# Hydroxycinnamic acid amides in leaves of two cacao (Theobroma cacao) genotypes, Scavina 6 versus ICS1

Mid-development (stage C) leaves were collected from greenhouse-grown, clonally propagated trees of two cacao cultivars. Scavina 6 is tolerant of Phytophthora species, the oomycetes that cause black pod rot, and ICS1 is susceptible. Methanolic leaf extracts from uninfected trees were profiled by untargeted reverse-phase LC-MS/MS in negative ion mode. The compounds followed here are hydroxycinnamic acid amides, phenylpropanoid conjugates of caffeic, coumaric, ferulic or sinapic acid with amino acids or amines, such as clovamide (caffeoyl-DOPA).

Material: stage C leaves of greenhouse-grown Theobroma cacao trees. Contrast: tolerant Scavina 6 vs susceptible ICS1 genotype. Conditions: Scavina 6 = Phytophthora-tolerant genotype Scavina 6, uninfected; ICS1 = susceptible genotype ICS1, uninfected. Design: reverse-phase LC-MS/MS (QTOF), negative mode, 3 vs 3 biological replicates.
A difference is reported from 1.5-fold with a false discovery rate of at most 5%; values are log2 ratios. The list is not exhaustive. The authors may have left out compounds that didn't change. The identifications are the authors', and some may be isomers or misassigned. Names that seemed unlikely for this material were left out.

Of 5 compounds tested, 3 were higher and none lower in “Scavina 6” than in “ICS1”.

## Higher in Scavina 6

| compound | log2 fold change | same direction in |
| --- | --- | --- |
| Caffeoyltyrosine | +6.7 | 3/3 |
| N-(4-Hydroxycinnamoyl)tyrosine | +6.5 | 3/3 |
| Clovamide | +3.8 | 3/3 |

These three amides, all higher in Scavina 6, each pair a hydroxycinnamoyl group with an aromatic amino acid, either tyrosine or DOPA as in clovamide. The annotations are putative, based on accurate mass and MS/MS fragments. The three replicates per genotype are clonally propagated trees and so are genetically identical. Because two cultivars are compared, the differences reflect their whole genetic background and not only their Phytophthora tolerance.